Title: Tauro-gamma-muricholic acid

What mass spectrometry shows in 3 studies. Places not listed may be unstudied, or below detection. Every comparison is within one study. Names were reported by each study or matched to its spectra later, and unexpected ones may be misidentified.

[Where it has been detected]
feces (Mus musculus) [2 studies]
feces (Mus musculus with Rhizopus microsporus) [1 study]
jejunal contents (Sus scrofa) [1 study]
jejunal contents (Sus scrofa with Limosilactobacillus reuteri) [1 study]